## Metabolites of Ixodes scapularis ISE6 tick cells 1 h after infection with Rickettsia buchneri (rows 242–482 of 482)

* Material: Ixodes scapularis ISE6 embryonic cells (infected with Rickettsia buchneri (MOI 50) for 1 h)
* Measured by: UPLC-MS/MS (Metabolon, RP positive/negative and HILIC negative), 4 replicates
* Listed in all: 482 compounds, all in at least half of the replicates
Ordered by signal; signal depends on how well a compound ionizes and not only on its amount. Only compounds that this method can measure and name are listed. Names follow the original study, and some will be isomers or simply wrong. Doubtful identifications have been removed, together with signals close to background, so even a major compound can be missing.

| rank | metabolite | found in |
| --- | --- | --- |
| 242 | Glycerol | 4/4 |
| 243 | Glutaric acid | 4/4 |
| 244 | 2'-O-Methylcytidine | 4/4 |
| 245 | GMP | 4/4 |
| 246 | CAR 16:0 | 4/4 |
| 247 | dGMP | 4/4 |
| 248 | 2'-CMP or 3'-CMP | 4/4 |
| 249 | Erythrose | 4/4 |
| 250 | Deoxyadenosine | 4/4 |
| 251 | gamma-Glu-Leu | 4/4 |
| 252 | N-Acetylglutamic acid | 4/4 |
| 253 | LPS 18:1 | 4/4 |
| 254 | SM 18:1;O2/23:0 (tentative) | 4/4 |
| 255 | NAD+ | 4/4 |
| 256 | N-Acetylaspartic acid | 4/4 |
| 257 | Galactitol | 4/4 |
| 258 | PC P-16:0/16:1 (tentative) | 4/4 |
| 259 | S-Adenosylhomocysteine | 4/4 |
| 260 | dCMP | 4/4 |
| 261 | dTMP | 4/4 |
| 262 | alpha-Tocopherol | 4/4 |
| 263 | Ribulonic acid or Xylulonic acid or Lyxonic acid (tentative) | 4/4 |
| 264 | Tyramine O-sulfate | 4/4 |
| 265 | Methyl phosphate | 4/4 |
| 266 | Indole-3-carboxaldehyde | 4/4 |
| 267 | Putrescine | 4/4 |
| 268 | Allantoin | 4/4 |
| 269 | Taurine | 4/4 |
| 270 | 2-Oxoglutaramic acid (tentative) | 4/4 |
| 271 | PC 18:0_22:6 | 4/4 |
| 272 | 1-Methyladenine | 4/4 |
| 273 | gamma-Glu-Ile (tentative) | 4/4 |
| 274 | N-Acetylhistamine | 4/4 |
| 275 | ADP | 4/4 |
| 276 | CAR 20:0 (tentative) | 4/4 |
| 277 | N-Acetylglutamine | 4/4 |
| 278 | N-Acetylalanine | 4/4 |
| 279 | FA 22:5 | 4/4 |
| 280 | Pyridoxine | 4/4 |
| 281 | PC 16:1_18:3 (tentative) | 3/4 |
| 282 | Mannitol or Sorbitol | 4/4 |
| 283 | Fructose | 4/4 |
| 284 | 3'-AMP | 4/4 |
| 285 | NMN | 4/4 |
| 286 | Mead acid | 4/4 |
| 287 | 3-Hydroxyisovaleric acid | 4/4 |
| 288 | gamma-Glu-His | 4/4 |
| 289 | Deoxyuridine | 4/4 |
| 290 | LPE 18:2 (tentative) | 4/4 |
| 291 | Pseudouridine | 4/4 |
| 292 | Glycerophosphoserine (tentative) | 4/4 |
| 293 | Ophthalmic acid | 4/4 |
| 294 | PG 18:0_18:1 | 4/4 |
| 295 | CAR 3:0;DC | 4/4 |
| 296 | DG 18:1_18:1 (tentative) | 4/4 |
| 297 | Cer 32:1;O2 (tentative) | 4/4 |
| 298 | Thymidine | 4/4 |
| 299 | 2,4-Dihydroxybutanoic acid | 4/4 |
| 300 | Glycerophosphoglycerol | 4/4 |
| 301 | Arabonic acid or Xylonic acid | 4/4 |
| 302 | LPE 18:0 (tentative) | 4/4 |
| 303 | Methylsuccinic acid | 4/4 |
| 304 | Galactosylhydroxylysine | 4/4 |
| 305 | Deoxyguanosine | 4/4 |
| 306 | FA 20:1 | 4/4 |
| 307 | Methylmalonic acid | 4/4 |
| 308 | LPC 16:1 (tentative) | 4/4 |
| 309 | 3'-GMP | 4/4 |
| 310 | Methylguanidine | 4/4 |
| 311 | PI 18:0_20:4 | 4/4 |
| 312 | Trimethylamine N-oxide | 4/4 |
| 313 | 13-HODE or 9-HODE | 4/4 |
| 314 | Gly-Val | 4/4 |
| 315 | N-Formylmethionine | 4/4 |
| 316 | Gluconic acid | 4/4 |
| 317 | SPB 16:1;O2 (tentative) | 4/4 |
| 318 | Glucuronic acid | 4/4 |
| 319 | CAR 6:0 | 4/4 |
| 320 | LPC 18:2 | 4/4 |
| 321 | 3-Phosphoglyceric acid | 4/4 |
| 322 | 3'-UMP | 4/4 |
| 323 | UMP | 4/4 |
| 324 | PI 18:1_20:4 (tentative) | 4/4 |
| 325 | LPI 16:0 (tentative) | 4/4 |
| 326 | S-Methylcysteine | 4/4 |
| 327 | N6-Methyllysine | 4/4 |
| 328 | N-Acetylmethionine | 4/4 |
| 329 | Gulonic acid (tentative) | 4/4 |
| 330 | Dimethylethanolamine | 4/4 |
| 331 | Galactonic acid | 4/4 |
| 332 | UDP-galactose | 4/4 |
| 333 | 2-Methylcitric acid or Homocitric acid | 4/4 |
| 334 | Malonic acid | 4/4 |
| 335 | PI 18:1_18:2 (tentative) | 4/4 |
| 336 | gamma-Glu-Lys | 4/4 |
| 337 | Cysteine-glutathione disulfide | 4/4 |
| 338 | CAR 16:1 (tentative) | 4/4 |
| 339 | Glycerophosphoinositol (tentative) | 4/4 |
| 340 | FA 14:1 | 4/4 |
| 341 | Ribonic acid | 4/4 |
| 342 | Nonadecanoic acid | 4/4 |
| 343 | 2-Hydroxystearic acid | 4/4 |
| 344 | 1-Methyl-4-imidazoleacetic acid | 4/4 |
| 345 | 2-Hydroxypalmitic acid | 4/4 |
| 346 | LPE P-16:0 (tentative) | 4/4 |
| 347 | Aconitic acid | 4/4 |
| 348 | N2-Acetylornithine | 4/4 |
| 349 | Acetylglycine | 4/4 |
| 350 | 4-Hydroxyphenyllactic acid | 4/4 |
| 351 | FA 16:2 | 4/4 |
| 352 | CAR 20:1 (tentative) | 4/4 |
| 353 | N1-Acetylspermidine or N8-Acetylspermidine | 4/4 |
| 354 | N-Acetylhistidine | 4/4 |
| 355 | Phosphoarginine | 4/4 |
| 356 | PE 16:0_18:0 (tentative) | 4/4 |
| 357 | N-Acetylarginine | 4/4 |
| 358 | LPC 16:0 (tentative) | 4/4 |
| 359 | dAMP 3' | 4/4 |
| 360 | Histamine | 4/4 |
| 361 | 5-Hydroxylysine | 4/4 |
| 362 | 3-Hydroxyisobutyric acid | 4/4 |
| 363 | Gly-Leu | 4/4 |
| 364 | FAD | 4/4 |
| 365 | N2,N2-Dimethylguanosine | 4/4 |
| 366 | Uracil | 4/4 |
| 367 | PE 16:0_22:6 (tentative) | 4/4 |
| 368 | CAR 8:0 | 3/4 |
| 369 | CAR 18:2 (tentative) | 4/4 |
| 370 | Citraconic acid or Glutaconic acid | 4/4 |
| 371 | Imidazolelactic acid | 4/4 |
| 372 | N-Acetylthreonine | 4/4 |
| 373 | Sedoheptulose | 4/4 |
| 374 | Phosphoenolpyruvic acid | 4/4 |
| 375 | Thiamine | 4/4 |
| 376 | Nicotinamide riboside | 4/4 |
| 377 | N-Acetyl-beta-alanine | 4/4 |
| 378 | 5-Methylcytidine | 4/4 |
| 379 | 3-Methylcytidine | 4/4 |
| 380 | Benzoic acid | 4/4 |
| 381 | CDP-ethanolamine | 4/4 |
| 382 | 3,4-Dihydroxybutyric acid | 4/4 |
| 383 | Oleoyl ethanolamide | 4/4 |
| 384 | 4-Hydroxyphenylpyruvic acid | 4/4 |
| 385 | DG 18:1_18:2 | 4/4 |
| 386 | Sedoheptulose 7-phosphate | 4/4 |
| 387 | Dihydrouridine | 4/4 |
| 388 | gamma-Glu-Tyr | 4/4 |
| 389 | 2',3'-Cyclic GMP | 4/4 |
| 390 | Riboflavin | 4/4 |
| 391 | Pyridoxine 5'-phosphate | 3/4 |
| 392 | Deoxyinosine | 4/4 |
| 393 | LPG 18:1 (tentative) | 4/4 |
| 394 | 5-Methyluridine | 4/4 |
| 395 | N-Acetylglucosamine 6-phosphate | 4/4 |
| 396 | LPI 18:1 | 4/4 |
| 397 | N5-Acetylornithine | 4/4 |
| 398 | Arachidonic acid | 4/4 |
| 399 | LPE 20:4 (tentative) | 4/4 |
| 400 | 2-Hydroxy-3-methylbutyric acid | 4/4 |
| 401 | Thymidine 3'-monophosphate | 4/4 |
| 402 | 2-Aminoadipic acid | 3/4 |
| 403 | Succinyladenosine | 4/4 |
| 404 | N6-Acetyllysine | 4/4 |
| 405 | Arabitol or Xylitol | 4/4 |
| 406 | LPS 16:0 (tentative) | 4/4 |
| 407 | 2-Phosphoglyceric acid | 4/4 |
| 408 | Xanthosine | 4/4 |
| 409 | Caprylic acid | 3/4 |
| 410 | 3-Hydroxybutyric acid | 4/4 |
| 411 | SM 18:1;O2/16:0;O | 4/4 |
| 412 | DG 16:0_18:1 (tentative) | 3/4 |
| 413 | FA 22:1 | 4/4 |
| 414 | 2-Hydroxyisocaproic acid | 4/4 |
| 415 | Saccharopine | 4/4 |
| 416 | Azelaic acid | 3/4 |
| 417 | SM 33:2;O2 (tentative) | 4/4 |
| 418 | Ribose | 4/4 |
| 419 | Uric acid | 3/4 |
| 420 | Pyridoxal 5'-phosphate | 4/4 |
| 421 | Val-Gly | 4/4 |
| 422 | Phe-Gly | 4/4 |
| 423 | Pantetheine | 4/4 |
| 424 | C-Glycosyltryptophan | 4/4 |
| 425 | PC 16:0_22:6 | 4/4 |
| 426 | SM 31:1;O2 (tentative) | 4/4 |
| 427 | gamma-Glu-Phe | 4/4 |
| 428 | 2-Hydroxy-3-methylpentanoic acid | 4/4 |
| 429 | Ile-Gly | 4/4 |
| 430 | IMP | 4/4 |
| 431 | 3-Methylglutaconic acid | 4/4 |
| 432 | N-Acetylasparagine | 4/4 |
| 433 | LPC 18:3 (tentative) | 3/4 |
| 434 | Retinol | 4/4 |
| 435 | Cytidylylcytidine (tentative) | 4/4 |
| 436 | 4-Pyridoxic acid | 3/4 |
| 437 | Dephospho-CoA | 4/4 |
| 438 | Xanthosine 5'-monophosphate | 4/4 |
| 439 | 2',3'-Cyclic UMP | 4/4 |
| 440 | LPG 18:0 | 4/4 |
| 441 | Maltose | 3/4 |
| 442 | Phosphothreonine | 4/4 |
| 443 | N-Acetylphenylalanine | 4/4 |
| 444 | 2'-GMP (tentative) | 4/4 |
| 445 | LPI 18:2 (tentative) | 3/4 |
| 446 | 2'-O-Methyluridine | 4/4 |
| 447 | N-Acetylvaline | 4/4 |
| 448 | Cytidine 2',3'-cyclic phosphate | 4/4 |
| 449 | Thymine | 4/4 |
| 450 | Trp-Gly | 4/4 |
| 451 | N-Acetylleucine | 4/4 |
| 452 | Dihydroorotic acid | 4/4 |
| 453 | Caproic acid | 3/4 |
| 454 | LPC P-16:0 (tentative) | 3/4 |
| 455 | Dihydrobiopterin | 2/4 |
| 456 | Pantetheine 4'-phosphate | 4/4 |
| 457 | CAR 20:2 (tentative) | 4/4 |
| 458 | ADP-ribose | 4/4 |
| 459 | Cysteinesulfinic acid | 4/4 |
| 460 | Suberic acid | 3/4 |
| 461 | Folic acid | 3/4 |
| 462 | Orotidine | 4/4 |
| 463 | Cyclo(Pro-Tyr) | 4/4 |
| 464 | 3-(3-Amino-3-carboxypropyl)uridine (tentative) | 4/4 |
| 465 | N6-Carbamoylthreonyladenosine | 4/4 |
| 466 | FMN | 4/4 |
| 467 | N-Acetylputrescine | 4/4 |
| 468 | LPI 20:4 (tentative) | 3/4 |
| 469 | Adenosine 2',3'-cyclic phosphate | 4/4 |
| 470 | N-Acetylisoleucine | 3/4 |
| 471 | LPC 20:4 (tentative) | 3/4 |
| 472 | N-Acetyltyrosine | 4/4 |
| 473 | Anthranilic acid | 2/4 |
| 474 | LPG 18:2 (tentative) | 3/4 |
| 475 | Indolelactic acid | 3/4 |
| 476 | Ribitol | 3/4 |
| 477 | 1-Methylinosine | 2/4 |
| 478 | Heptanoic acid | 2/4 |
| 479 | cAMP | 3/4 |
| 480 | 2-Hydroxydecanoic acid | 2/4 |
| 481 | N-Acetylglucosamine 1-phosphate | 2/4 |
| 482 | Hexadecanedioic acid | 2/4 |